Metabolites identified in the green microalga Tetraselmis chuii by reversed-phase LC-MS in negative mode

Cultures of the marine green alga Tetraselmis chuii were grown either untreated or with 0.15 mg/L nonylphenol, an industrial surfactant breakdown product and endocrine-disrupting pollutant, and harvested after 1, 5 and 10 days. Cell pellets were extracted with cold methanol, acetonitrile and water and analysed by reversed-phase liquid chromatography–tandem mass spectrometry in negative ion mode. This list gives the compounds identified across all conditions and time points together, without amounts.

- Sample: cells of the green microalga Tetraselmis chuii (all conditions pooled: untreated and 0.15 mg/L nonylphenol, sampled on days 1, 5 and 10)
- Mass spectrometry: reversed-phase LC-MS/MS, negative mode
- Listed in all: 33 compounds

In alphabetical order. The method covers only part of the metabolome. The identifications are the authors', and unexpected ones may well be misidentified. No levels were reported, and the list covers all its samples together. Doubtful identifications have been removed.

- 13-HODE
- 2-Oxobutanoic acid
- 2-Oxoglutaric acid
- 3-Isopropylmalic acid
- 3-Methyl-2-oxobutanoic acid
- 3-Methyl-2-oxovaleric acid
- Alanine
- Allantoin
- alpha-Linolenic acid
- Arginine
- Capric acid
- Caprylic acid
- Citrulline
- Deoxyguanosine
- EPA
- Glutamic acid
- Glutaric acid
- Glycerophosphoethanolamine
- Histidine
- Inosine
- Lauric acid
- Linoleic acid
- Mannitol
- Myristic acid
- Oleic acid
- Palmitic acid
- Palmitoleic acid
- Pheophorbide A
- Stearic acid
- Stearidonic acid
- Succinic acid
- Uridine
- Xanthosine

The list is dominated by free fatty acids, from medium-chain capric and caprylic acids to the polyunsaturated alpha-linolenic, stearidonic and eicosapentaenoic acids typical of marine green algae, alongside amino acids, branched-chain keto acids and Krebs-cycle intermediates. Mannitol, a known osmolyte and storage sugar alcohol of Tetraselmis, is present, as is pheophorbide a, a chlorophyll breakdown product. Because treated and untreated samples from all days are pooled, the list cannot show which compounds belong to which condition.